== Shoot lipids of IRE1A-complemented versus ire1a ire1b double mutant Arabidopsis seedlings under tunicamycin ==

Arabidopsis seedlings lacking both ER stress sensors IRE1A and IRE1B were compared with the same double mutant carrying a wild-type IRE1A transgene, all grown for 14 days on tunicamycin. Tunicamycin inhibits N-linked glycosylation in the endoplasmic reticulum, causing ER stress and activating the unfolded protein response, in which IRE1 is a key sensor. Shoot lipids were profiled by untargeted LC-MS.

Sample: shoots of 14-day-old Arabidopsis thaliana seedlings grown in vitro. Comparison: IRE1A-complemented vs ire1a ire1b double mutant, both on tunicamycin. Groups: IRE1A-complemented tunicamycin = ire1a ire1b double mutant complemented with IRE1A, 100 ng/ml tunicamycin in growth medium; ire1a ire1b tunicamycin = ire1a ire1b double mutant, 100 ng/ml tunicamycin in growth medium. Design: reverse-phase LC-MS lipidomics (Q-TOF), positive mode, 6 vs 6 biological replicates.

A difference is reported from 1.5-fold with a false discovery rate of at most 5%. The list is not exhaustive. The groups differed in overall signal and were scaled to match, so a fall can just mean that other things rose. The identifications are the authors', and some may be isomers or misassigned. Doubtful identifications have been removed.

Of 135 compounds compared, none was higher and 25 lower in “IRE1A-complemented tunicamycin” than in “ire1a ire1b tunicamycin”.

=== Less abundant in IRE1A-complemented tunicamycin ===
{"molecule": "TG 18:1_20:1_22:1", "factor": "3.5-fold", "replicates agreeing": "6/6", "q": "4e-06"}
{"molecule": "TG 18:0_18:1_18:1", "factor": "3.4-fold", "replicates agreeing": "6/6", "q": "4e-06"}
{"molecule": "TG 18:0_18:1_20:1", "factor": "3.2-fold", "replicates agreeing": "6/6", "q": "2e-07"}
{"molecule": "TG 18:1_20:0_20:1", "factor": "3.1-fold", "replicates agreeing": "6/6", "q": "4e-07"}
{"molecule": "TG 16:0_18:1_20:0 or TG 18:0_18:0_18:1", "factor": "3.1-fold", "replicates agreeing": "6/6", "q": "2e-06"}
{"molecule": "TG 18:3_20:1_20:1 or TG 18:2_18:2_22:1", "factor": "3.1-fold", "replicates agreeing": "6/6", "q": "4e-06"}
{"molecule": "TG 18:1_18:1_22:1 or TG 18:1_20:1_20:1", "factor": "3-fold", "replicates agreeing": "6/6", "q": "4e-07"}
{"molecule": "TG 18:1_18:1_20:1", "factor": "2.9-fold", "replicates agreeing": "6/6", "q": "4e-07"}
{"molecule": "TG 18:2_18:2_20:1", "factor": "2.7-fold", "replicates agreeing": "6/6", "q": "6e-06"}
{"molecule": "TG 18:1_18:2_22:1 or TG 18:2_20:1_20:1", "factor": "2.6-fold", "replicates agreeing": "6/6", "q": "8e-06"}
{"molecule": "TG 18:1_18:2_20:1", "factor": "2.5-fold", "replicates agreeing": "6/6", "q": "3e-06"}
{"molecule": "TG 18:2_18:3_22:1", "factor": "2.4-fold", "replicates agreeing": "6/6", "q": 0.0001}
{"molecule": "TG 18:2_18:3_20:1", "factor": "2.2-fold", "replicates agreeing": "6/6", "q": "5e-05"}
{"molecule": "TG 18:1_18:1_18:1", "factor": "2.2-fold", "replicates agreeing": "6/6", "q": 0.0005}
{"molecule": "TG 16:0_18:0_18:1", "factor": "2.1-fold", "replicates agreeing": "6/6", "q": "4e-06"}
{"molecule": "TG 16:0_18:1_18:1", "factor": "2-fold", "replicates agreeing": "6/6", "q": 0.0005}
{"molecule": "TG 16:0_16:0_18:1", "factor": "1.9-fold", "replicates agreeing": "6/6", "q": 0.01}
{"molecule": "TG 18:2_20:1_22:1", "factor": "1.9-fold", "replicates agreeing": "6/6", "q": 0.0006}
{"molecule": "TG 16:0_18:1_18:2", "factor": "1.7-fold", "replicates agreeing": "6/6", "q": 0.003}
{"molecule": "TG 16:0_16:0_18:2", "factor": "1.7-fold", "replicates agreeing": "6/6", "q": 0.001}
{"molecule": "TG 18:3_18:3_20:1", "factor": "1.7-fold", "replicates agreeing": "6/6", "q": 0.0008}
{"molecule": "TG 18:2_18:3_20:0", "factor": "1.7-fold", "replicates agreeing": "6/6", "q": 0.003}
{"molecule": "TG 18:1_18:1_18:2", "factor": "1.7-fold", "replicates agreeing": "6/6", "q": 0.009}
{"molecule": "DG 16:1_18:3", "factor": "1.6-fold", "replicates agreeing": "5/6", "q": 0.008}
{"molecule": "PG 32:0", "factor": "1.6-fold", "replicates agreeing": "6/6", "q": 0.0003}

Restoring IRE1A lowers a broad set of triacylglycerols, many with 20:1 or 22:1 chains characteristic of seed storage oil, so the double mutant's build-up may partly reflect slower use of seed reserves under stress. A diacylglycerol and PG 32:0 also fall with complementation.